== Plasma metabolites of healthy adult donors measured by negative-mode HILIC LC-MS ==

Blood plasma from healthy adult donors was extracted with methanol and acetonitrile and profiled by untargeted hydrophilic interaction chromatography with Orbitrap mass spectrometry in negative ion mode. These donors were the healthy reference group in a study seeking plasma markers of hepatocellular carcinoma.

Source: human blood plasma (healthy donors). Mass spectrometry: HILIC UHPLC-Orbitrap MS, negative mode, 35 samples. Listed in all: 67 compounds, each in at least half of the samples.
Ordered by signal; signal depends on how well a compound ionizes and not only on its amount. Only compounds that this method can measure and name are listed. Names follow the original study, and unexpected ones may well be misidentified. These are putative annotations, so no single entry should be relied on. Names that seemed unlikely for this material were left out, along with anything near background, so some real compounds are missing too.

rank,compound
1,Linoleic acid
2,Dehydroepiandrosterone sulfate
3,p-Cresol sulfate
4,Androsterone sulfate
5,Lactic acid
6,3-Methyl-2-oxobutanoic acid
7,Indoxyl sulfate
8,Stearic acid
9,Cholesterol sulfate
10,Glutamine
11,Uric acid
12,2-Hydroxybutyric acid
13,CMPF
14,alpha-Linolenic acid
15,"1,5-Anhydroglucitol"
16,Docosahexaenoic acid
17,3-Hydroxybutyric acid
18,Arachidonic acid
19,Myristic acid
20,Bilirubin
21,2-Hydroxy-3-methylbutyric acid
22,Taurine
23,Uridine
24,2-Oxobutanoic acid
25,Hippuric acid
26,Deoxycholic acid
27,Hydroxyphenyllactic acid
28,Serine
29,Theophylline
30,Pregnenolone sulfate
31,Threonic acid
32,Heptadecanoic acid
33,PE 16:0_18:2
34,Succinic acid
35,Cinnamoylglycine
36,Lauric acid
37,Phenyllactic acid
38,3-Hydroxydecanoic acid
39,Allantoin
40,Gluconic acid
41,Phosphate
42,EPA
43,Hypoxanthine
44,Asparagine
45,LPE 18:1
46,N-Acetylaspartic acid
47,Pseudouridine
48,Citrulline
49,Malic acid
50,Glutamic acid
51,Methionine
52,3-Aminoisobutyric acid
53,N-Acetylornithine
54,Taurodeoxycholic acid
55,Glyceric acid
56,Cystine
57,Pantothenic acid
58,N-Acetylserine
59,Acetylglycine
60,Cortisol
61,Indole-3-propionic acid
62,Pipecolic acid
63,Methylsuccinic acid
64,Benzoic acid
65,N-Acetylalanine
66,Arabitol
67,4-Hydroxybenzoic acid

Free fatty acids such as linoleic and stearic acid, and sulfated steroids such as dehydroepiandrosterone sulfate and androsterone sulfate, give some of the strongest signals. Gut microbial co-metabolites, including p-cresol sulfate, indoxyl sulfate and hippuric acid, are prominent, and theophylline, a caffeine metabolite, reflects diet. Ranks follow ionization efficiency as well as amount, so they are not direct concentrations.